# Metabolites in liver of young male C57BL/6J mice on a regular AIN-93G diet (positive-mode LC-MS)

Liver was taken from young male C57BL/6J mice fed the standard AIN-93G purified diet ad libitum for two weeks. Metabolites were extracted in cold methanol/acetonitrile/water and profiled by untargeted reverse-phase LC-MS in positive ion mode. These animals served as the reference group in a study of high-fiber diets and restricted feeding.

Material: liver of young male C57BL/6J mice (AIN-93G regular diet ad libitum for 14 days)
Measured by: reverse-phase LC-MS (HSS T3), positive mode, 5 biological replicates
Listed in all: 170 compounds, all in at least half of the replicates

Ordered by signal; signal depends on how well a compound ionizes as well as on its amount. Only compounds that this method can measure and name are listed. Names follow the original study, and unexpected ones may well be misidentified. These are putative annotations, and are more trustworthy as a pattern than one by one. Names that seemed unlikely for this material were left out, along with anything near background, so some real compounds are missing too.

Rank	Molecule
1	Glutathione
2	Glutathione disulfide
3	LPC 16:0
4	PC 16:0_18:2
5	PC 16:0_18:1
6	LPC 18:0
7	Nicotinamide
8	AMP
9	Adenosine
10	Taurocholic acid
11	CAR 2:0
12	PC 18:0_18:2
13	LPC 18:2
14	S-Adenosylhomocysteine
15	PC 16:0_18:3
16	LPC 20:4
17	CAR 4:0
18	Proline
19	Ophthalmic acid
20	NAD+
21	Glycerophosphocholine
22	LPC 18:1
23	N-Acetylglutamic acid
24	CAR 3:0
25	Ergothioneine
26	PC 16:0_16:0
27	PC 18:0_20:3
28	SM 18:1;O2/16:0
29	PS 18:0_20:4
30	PE 18:0_20:4
31	GMP
32	LPC 22:6
33	CAR 4:0;OH
34	Taurine
35	2-Methylbutyrylcarnitine
36	PC 18:1_22:6
37	CAR 6:0
38	Hypoxanthine
39	PE 16:0_20:4
40	LPE 18:0
41	LPE 16:0
42	PE 18:0_22:6
43	PC 16:0_16:1
44	LPE 20:4
45	ADP
46	CDP-choline
47	ADP-ribose
48	LPE 22:6
49	DG 16:0_18:1
50	PS 16:0_22:6
51	PC 18:0_18:1
52	PE 18:1_18:2
53	LPC 16:1
54	Saccharopine
55	SM 18:2;O2/24:0
56	LPE 18:1
57	5'-Methylthioadenosine
58	Uridine
59	LPC 17:0
60	Pantothenic acid
61	PE 16:0_18:2
62	PE 18:0_18:2
63	IMP
64	DG 18:2_20:4
65	LPC 20:3
66	Taurodeoxycholic acid
67	Phosphate
68	DG 16:0_18:3
69	CAR 16:0
70	Glu-Thr
71	Histidine
72	Lysine
73	LPE 18:2
74	PE P-16:0_20:4
75	Xanthosine
76	GABA
77	Glycerol 3-phosphate
78	SM 18:1;O2/16:1
79	SM 18:1;O2/18:0
80	UDP
81	Ureidopropionic acid
82	CDP-ethanolamine
83	CAR 18:0
84	SDMA
85	Threonine
86	Hypotaurine
87	PC 14:0_16:0
88	CAR 8:0
89	MG 18:2
90	MG 18:1
91	4-Guanidinobutanoic acid
92	LPC O-16:0
93	DG 16:0_16:1
94	Uric acid
95	LPC 20:1
96	SM 18:2;O2/24:1
97	Riboflavin
98	LPC 14:0
99	Sphingosine
100	LPC 15:0
101	FMN
102	Pro-Hyp
103	CAR 12:0
104	Phe-Pro
105	NADH
106	N1-Methyl-2-pyridone-5-carboxamide
107	NADP+
108	4-Hydroxyproline
109	Fructose 6-phosphate
110	CAR 14:0
111	LPC 20:2
112	Heptadecanoic acid
113	GDP-mannose
114	Glycerophosphoethanolamine
115	LPC O-18:0
116	LPC 22:4
117	UDP-N-acetylglucosamine
118	PA 18:0_18:2
119	MG 16:0
120	Cystathionine
121	LPE 16:1
122	Gly-Met
123	CAR 10:0
124	gamma-Glu-Ala
125	N-Acetylglucosamine 6-phosphate
126	Carbamoylaspartic acid
127	Glu-Ile
128	2-Oxoadipic acid
129	Phe-Phe
130	GDP
131	N-Glycolylneuraminic acid
132	Aspartic acid
133	cAMP
134	Asparagine
135	1-Methyladenosine
136	Serine
137	Stearic acid
138	SM 18:0;O2/16:0
139	Methionine sulfoxide
140	Phe-Val
141	DG 18:0_22:6
142	Cysteine-glutathione disulfide
143	DG 16:0_22:6
144	Guanine
145	Phe-Ile
146	Pro-Leu
147	LPE P-18:0
148	Dihydroorotic acid
149	Citric acid
150	N-Acetylneuraminic acid
151	GDP-fucose
152	Guanosine
153	5-Methyltetrahydrofolic acid
154	Thymine
155	Phosphoenolpyruvic acid
156	Ser-Tyr
157	Gly-Thr
158	Spermine
159	Biliverdin
160	2-Hydroxybutyric acid
161	Phosphocreatine
162	DG 16:0_22:5
163	Deoxyuridine
164	EPA
165	N-Acetylaspartic acid
166	Putrescine
167	4-Hydroxyphenylacetic acid
168	Biotin
169	Homocysteine
170	Pyridoxal 5'-phosphate

Glutathione and its disulfide lead the list, and ophthalmic acid, a glutathione analogue made by the same enzymes, also ranks high. Phosphatidylcholines, lysophosphatidylcholines and short-chain acylcarnitines such as acetylcarnitine are prominent. Some of the disulfide may form during extraction.